Title: PE 38:5

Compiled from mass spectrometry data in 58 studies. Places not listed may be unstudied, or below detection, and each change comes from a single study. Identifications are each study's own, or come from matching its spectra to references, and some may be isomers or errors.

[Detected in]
• blood serum (Homo sapiens)	5 studies
• blood plasma (Homo sapiens)	4 studies
• liver (Mus musculus)	4 studies
• heart (Mus musculus)	4 studies
• blood serum (Mus musculus)	3 studies
• jejunal mucosa (Anas platyrhynchos)	1 study
• whole body (Anopheles coluzzii with Plasmodium falciparum)	1 study
• wing (Bombyx mori)	1 study
• milk (Bos grunniens)	1 study
• blood serum (Bos taurus)	1 study
• milk (Bos taurus)	1 study
• mammary epithelial cells (Bos taurus)	1 study
• milk (Bubalus bubalis)	1 study
• young adult (Caenorhabditis elegans)	1 study
• adult (Caenorhabditis elegans)	1 study
• copepodite (Calanus helgolandicus with Calanus finmarchicus)	1 study
• milk (Camelus bactrianus)	1 study
• milk (Capra hircus)	1 study
• milk (Equus asinus)	1 study
• milk (Equus caballus)	1 study
• blood plasma (Gadus morhua)	1 study
• foreskin fibroblasts (Homo sapiens)	1 study
• Huh7 cells (Homo sapiens)	1 study
• iPSC-derived neural cells (Homo sapiens)	1 study
• skeletal muscle (Homo sapiens)	1 study
• iPSC-derived brain organoids (Homo sapiens)	1 study
• heart left ventricle (Homo sapiens)	1 study
• neuroblastoma PDX-derived organoid cells (Homo sapiens)	1 study
• breast milk (Homo sapiens)	1 study
• corneal epithelial cells (Homo sapiens)	1 study
• corneal epithelial cells (Homo sapiens with Panax notoginseng)	1 study
• milk (Homo sapiens)	1 study
• esophageal squamous cell carcinoma cells (Homo sapiens)	1 study
• brain organoids (Homo sapiens)	1 study
• OVCAR-8 cells (Homo sapiens)	1 study
• corpus callosum (Homo sapiens)	1 study
• monocyte-derived macrophages (Homo sapiens with Mycobacterium tuberculosis)	1 study
• sperm (Mus musculus)	1 study
• gastrocnemius muscle (Mus musculus)	1 study
• C2C12 cells (Mus musculus)	1 study
• kidney (Mus musculus)	1 study
• inner ear (Mus musculus)	1 study
• brown adipose tissue (Mus musculus)	1 study
• cerebral cortex (Mus musculus)	1 study
• alveolar macrophages (Mus musculus)	1 study
• ovary (Mytilus edulis)	1 study
• testis (Mytilus edulis)	1 study
• milk (Ovis aries)	1 study
• milk (Sus scrofa)	1 study
• ocean water column (microbial community)	1 study

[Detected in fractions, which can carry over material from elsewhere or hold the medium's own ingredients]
• liver, microsomes (Gadus morhua)	1 study
• hepatocytes, lipid droplets (Mus musculus)	1 study
• SK-N-SH cells, virions (Tick-borne encephalitis virus with Homo sapiens)	1 study

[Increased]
• non-responder vs responder, in serum of mice from a model of immunotherapy resistance in gastrointestinal cancer: 2x (n=9)
• lymphatic endothelial cell ablation (Lyve1-DTA) vs Lyve1-tdTomato control, both after tooth extraction, in upper jaw bone around the first molar extraction site of 10-week-old mice: 1.8x (n=6)

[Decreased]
• FACS sorting vs directly pelleted, in thioglycollate-elicited peritoneal macrophages of 12-week-old C57BL/6 mice: 2.7x (n=5)

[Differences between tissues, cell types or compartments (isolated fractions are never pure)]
• ovary vs testis, in Mytilus edulis: 7.5x lower (n=43)